Tryptophan-pathway metabolites in feces of sham-exposed mice

These are fecal samples from control mice in a study of 4.9 GHz radiofrequency radiation and the gut-brain axis. The mice spent one hour a day for 35 days in the exposure box with the source switched off. A targeted LC-MS/MS panel quantified tryptophan and its host- and microbe-derived metabolites. Gut bacteria convert tryptophan into indole and related compounds such as indole-3-propionic acid, indole-3-carboxaldehyde and indolelactic acid.

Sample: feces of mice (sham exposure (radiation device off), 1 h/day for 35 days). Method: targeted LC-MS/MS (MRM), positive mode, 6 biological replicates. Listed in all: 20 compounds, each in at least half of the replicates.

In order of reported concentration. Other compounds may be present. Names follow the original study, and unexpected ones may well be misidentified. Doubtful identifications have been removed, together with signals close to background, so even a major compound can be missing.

* Tryptophan
* Indole
* Nicotinic acid
* Indole-3-carboxaldehyde
* Indole-3-propionic acid
* Kynurenic acid
* Tryptamine
* Xanthurenic acid
* Indolelactic acid
* 5-Hydroxyindoleacetic acid
* Indole-3-carboxylic acid
* Nicotinamide
* Serotonin
* Kynurenine
* Indoxyl sulfate
* N-Acetylserotonin
* 3-Hydroxykynurenine
* Indole-3-acetamide
* Indole-3-acetonitrile
* Indoleacetyl alanine

After tryptophan itself, indole is the leading compound. Indole is made from tryptophan by the bacterial enzyme tryptophanase. Several other microbial indole derivatives (indole-3-carboxaldehyde, indole-3-propionic acid, indolelactic acid, tryptamine) rank high, which reflects gut-community metabolism rather than host tissue.